Metabolites detected in commercial Merlot wines from Rio Grande do Sul, Brazil (negative-mode LC-MS)

Commercial Merlot red wines (Vitis vinifera) produced in Rio Grande do Sul, Brazil, from the Campanha and Serra Gaúcha regions were analysed directly by reverse-phase UHPLC–QTOF mass spectrometry with negative electrospray ionization. The wines spanned vintages from 2017 to 2024 and several Geographical Indications. Annotations relied on authentic standards and spectral library matching.

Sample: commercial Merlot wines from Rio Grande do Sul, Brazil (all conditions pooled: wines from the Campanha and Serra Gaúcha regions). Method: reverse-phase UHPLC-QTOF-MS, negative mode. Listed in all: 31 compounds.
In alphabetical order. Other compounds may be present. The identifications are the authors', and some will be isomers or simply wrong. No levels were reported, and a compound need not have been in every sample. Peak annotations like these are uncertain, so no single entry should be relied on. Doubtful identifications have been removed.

- 2-Hydroxyadipic acid
- 2-Hydroxyglutaric acid
- 2-Isopropylmalic acid
- 9,12,13-Trihydroxy-10,15-octadecadienoic acid
- Astilbin
- Caffeic acid
- Caftaric acid
- Catechin
- cis-Resveratrol
- Citric acid
- Coutaric acid
- Epicatechin
- Ethyl caffeate
- Ethyl gallate
- Ethyl protocatechuate
- Gallic acid
- Indolelactic acid
- Isorhamnetin
- Kaempferol
- Laricitrin
- Malic acid
- Naringenin
- Polydatin
- Procyanidin B2
- Quercetin
- Quercetin 3-O-glucuronide
- Resveratrol
- Salicylic acid
- Syringetin
- Syringetin 3-glucoside
- Tartaric acid

The list includes a broad set of flavonols (quercetin, kaempferol, isorhamnetin, laricitrin, myricetin-derived syringetin and its glucoside), which are characteristic of red grape skins. Stilbenes (resveratrol, its glucoside polydatin, and cis-resveratrol), flavan-3-ols and procyanidin B2 are also annotated. Ethyl esters of phenolic acids such as ethyl caffeate and ethyl gallate form during fermentation and ageing.